Title: Metabolites in jejunal content of beef cattle finished on a high-concentrate diet (negative ion mode)

Jejunal content was collected from finishing beef cattle fed a high-concentrate diet without any supplement. These animals were the control group in a study of an alkaline mineral complex fed as a dietary additive. The material is a mixture of digesta from the diet, host secretions such as bile and pancreatic juice, and gut microbes. Negative-mode electrospray favours acidic compounds such as fatty acids and organic acids.

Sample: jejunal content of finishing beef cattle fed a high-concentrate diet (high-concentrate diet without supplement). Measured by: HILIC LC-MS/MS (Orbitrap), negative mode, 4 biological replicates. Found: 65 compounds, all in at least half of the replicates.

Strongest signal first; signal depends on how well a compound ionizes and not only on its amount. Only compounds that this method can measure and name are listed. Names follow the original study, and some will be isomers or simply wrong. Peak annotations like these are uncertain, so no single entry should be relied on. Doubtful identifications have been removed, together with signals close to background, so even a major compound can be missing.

Linoleic acid; Palmitic acid; Stearic acid; Arachidonic acid; alpha-Linolenic acid; p-Cresol sulfate; Pentadecanoic acid; Uridine; Palmitoleic acid; Heptadecanoic acid; Phosphate; LPG 16:0; PE 16:0_18:2; Pyruvic acid; PE 18:0_20:4; Arginine; Lysine; Enterolactone; Malic acid; 4-Hydroxyproline; Deoxyuridine; Uracil; Citric acid; Phytanic acid.
Phe-Leu; Oxalic acid; 3-Methyl-2-oxovaleric acid; 3-Methyl-2-oxobutanoic acid; Ribose; Benzoic acid; Pyroglutamic acid; Lauric acid; PE P-16:0/20:4; Thymine; Propionic acid; PE P-18:0_20:4; Pro-Ile; Fumaric acid; PS 18:0_18:0; Isovaleric acid; Phenol sulfate; N6-Acetyllysine; Glutathione; Caproic acid; Gly-Pro; Glutamic acid; Pro-Leu; Asn-Lys.
Gly-Val; Threonic acid; Pyrophosphate; PE P-18:0_18:2; Val-Pro; Glutaric acid; Phenylpyruvic acid; Dihydroorotic acid; Pro-Tyr; Ala-Asp; Maltotetraose; Glu-Val; Asn-Arg; Glutathione disulfide; Glu-Ala; Hydrocinnamic acid: seen in 3 of 4; Isobutyrylglycine.

Long-chain fatty acids lead the list, with linoleic, palmitic and stearic acid well ahead of the rest, as expected for digesta from a grain-rich ration in the small intestine. Microbially derived compounds such as enterolactone, a product of plant lignans, and phytanic acid, which comes from chlorophyll breakdown in ruminants, also appear. Lower down there are branched-chain keto acids and many short dipeptides, which fit ongoing protein digestion.